**Serum lipids in chromophobe renal cell carcinoma compared with healthy controls (Homo sapiens)**

Chromophobe renal cell carcinoma is a less common kidney cancer that arises from intercalated cells of the collecting duct and, unlike the clear cell type, is not driven by VHL loss. Pre-operative serum from untreated patients with this tumour and from healthy individuals was profiled by untargeted reverse-phase LC–MS lipidomics in negative ion mode.

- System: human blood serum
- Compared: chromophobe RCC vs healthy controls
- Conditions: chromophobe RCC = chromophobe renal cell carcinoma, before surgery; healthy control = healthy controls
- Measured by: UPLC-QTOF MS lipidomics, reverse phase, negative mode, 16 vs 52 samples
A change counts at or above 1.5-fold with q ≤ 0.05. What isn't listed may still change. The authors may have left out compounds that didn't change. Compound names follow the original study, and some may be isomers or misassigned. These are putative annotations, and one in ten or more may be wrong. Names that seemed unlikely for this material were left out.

Of 11 compounds tested, none was higher and 1 lower in “chromophobe RCC” than in “healthy control”.

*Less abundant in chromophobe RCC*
- 2-Hydroxymyristic acid — 3.6×, 14/14 agree

Sera from patients with chromophobe tumours have lower 2-hydroxymyristic acid, by about 3.6-fold. A similar decrease is seen in clear cell and papillary kidney cancer sera in the same cohort, so it does not distinguish chromophobe tumours from other renal cancers.